Trp-Ile

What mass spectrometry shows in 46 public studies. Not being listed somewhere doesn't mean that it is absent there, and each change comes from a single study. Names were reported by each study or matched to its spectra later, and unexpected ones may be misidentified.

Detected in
* feces (Mus musculus): 7 studies
* feces (Homo sapiens): 4 studies
* cecal contents (Mus musculus): 4 studies
* colon contents (Mus musculus): 3 studies
* intestinal contents (Acrossocheilus fasciatus): 1 study
* salivary gland (Aedes aegypti): 1 study
* cultured cells (Alexandrium pacificum): 1 study
* feces (Andrias davidianus): 1 study
* fruiting body (Auricularia heimuer): 1 study
* cultured cells (Bacillus siamensis): 1 study
* bulbil (Dioscorea polystachya): 1 study
* intestinal contents (Gallus gallus): 1 study
* cecal contents (Gallus gallus): 1 study
* jejunal contents (Gallus gallus): 1 study
* blood plasma (Homo sapiens): 1 study
* HEK293 cells (Homo sapiens): 1 study
* AGS cells (Homo sapiens): 1 study
* saliva (Homo sapiens): 1 study
* uterine fluid (Homo sapiens): 1 study
* colorectum (Homo sapiens): 1 study
* tumor-associated macrophages (Mus musculus): 1 study
* intestine (Mus musculus): 1 study
* colonic contents (Mus musculus): 1 study
* liver (Mus musculus): 1 study
* feces (Rattus norvegicus): 1 study
* intestinal contents (Siniperca chuatsi): 1 study
* cultured cells (Streptomyces coelicolor): 1 study
* stinky tofu brine (microbial community with Glycine max): 1 study

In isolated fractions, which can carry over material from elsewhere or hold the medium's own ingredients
* cell suspension culture, soluble fraction (Arabidopsis thaliana): 1 study
* cultured cells, culture medium (Enterococcus faecium): 1 study
* cultured cells, culture medium (Lacticaseibacillus rhamnosus): 1 study
* cultured cells, culture medium (Limosilactobacillus fermentum): 1 study

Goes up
* LPS+OVA airway inflammation vs PBS control, females — caecal contents of juvenile BALB/c mice — 1.7-fold (n=5)
* 15 days vs 0 days of fermentation — Changsha stinky tofu fermentation brine — 7-fold (n=6)
* 30 days vs 0 days of fermentation — Changsha stinky tofu fermentation brine — 4.5-fold (n=6)
* 45 days vs 0 days of fermentation — Changsha stinky tofu fermentation brine — 46-fold (n=6)
* 60 days vs 0 days of fermentation — Changsha stinky tofu fermentation brine — 26-fold (n=6)

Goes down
* expansion stage (115 days) vs initiation stage (70 days) — bulbils of field-grown Tiegun yam (Dioscorea polystachya) — 2.1-fold (n=6)